## Intestinal short-chain fatty acids in mice after bilateral renal ischemia-reperfusion versus sham surgery

Acute kidney injury was induced in mice by clamping both renal arteries and then restoring blood flow; controls had sham surgery. Short-chain fatty acids, fermentation products of the gut microbiota, were measured in intestinal contents by targeted GC-MS.

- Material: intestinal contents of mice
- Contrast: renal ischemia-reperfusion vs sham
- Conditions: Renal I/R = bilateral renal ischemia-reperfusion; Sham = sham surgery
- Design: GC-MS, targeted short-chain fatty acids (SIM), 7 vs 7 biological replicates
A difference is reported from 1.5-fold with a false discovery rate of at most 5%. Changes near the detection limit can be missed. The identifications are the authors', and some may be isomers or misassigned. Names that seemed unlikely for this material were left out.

Of 7 compounds tested, none was higher and 7 lower in “Renal I/R” than in “Sham”.

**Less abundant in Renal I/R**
- Valeric acid; 6.7×, 7/7 agree
- Caproic acid; 6×, 6/6 agree
- Butyric acid; 5.7×, 7/7 agree
- Isobutyric acid; 2.5×, 7/7 agree
- Propionic acid; 2.1×, 7/7 agree
- Isovaleric acid; 2×, 6/7 agree
- Acetic acid; 1.7×, 7/7 agree

All measured acids are lower after kidney injury, most strongly valeric, caproic and butyric acids (about 6-fold) and least acetic acid. Injured mice may eat less, which by itself reduces substrate for fermentation, so part of the drop may reflect intake as well as altered microbiota.